**2-O-Methylascorbic acid**

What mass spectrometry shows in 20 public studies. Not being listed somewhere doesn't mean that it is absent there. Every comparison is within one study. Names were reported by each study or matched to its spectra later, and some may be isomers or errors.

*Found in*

* blood plasma (Homo sapiens)	5 studies
* blood serum (Mus musculus)	3 studies
* blood serum (Homo sapiens)	2 studies
* feces (Homo sapiens)	2 studies
* breast milk (Homo sapiens)	2 studies
* urine (Homo sapiens)	1 study
* meconium (Homo sapiens)	1 study
* leukocytes (Homo sapiens)	1 study
* gastrocnemius muscle (Mus musculus)	1 study
* blood plasma (Mus musculus)	1 study
* lens (Mus musculus)	1 study
* lens fiber cells (Mus musculus)	1 study
* fetal serum (Mus musculus)	1 study
* quadriceps muscle (Mus musculus)	1 study
* brain (Mus musculus)	1 study
* liver (Mus musculus)	1 study
* blood serum (Sus scrofa)	1 study

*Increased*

* antibiotic treatment vs untreated, in feces of female C57BL/6J mice: quantified only in antibiotics (n=8)